Lithocholic acid 3-sulfate

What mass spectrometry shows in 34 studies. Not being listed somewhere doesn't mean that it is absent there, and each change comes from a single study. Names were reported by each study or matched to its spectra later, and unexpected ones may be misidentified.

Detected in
- feces (Homo sapiens)  13 studies
- feces (Mus musculus)  8 studies
- blood serum (Homo sapiens)  6 studies
- blood plasma (Homo sapiens)  5 studies
- umbilical cord blood (Homo sapiens)  1 study
- meconium (Homo sapiens)  1 study
- urine (Homo sapiens)  1 study
- feces (Mus musculus with Rhizopus microsporus)  1 study
- liver (Mus musculus)  1 study
- ileal contents (Rattus norvegicus)  1 study
- feces (Sus scrofa)  1 study

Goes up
- human blood plasma; Parkinson's disease vs healthy controls: 2.7× (n=20)

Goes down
- feces of human infants; cholestatic jaundice vs impaired hepatic function: 9.9× (n=25)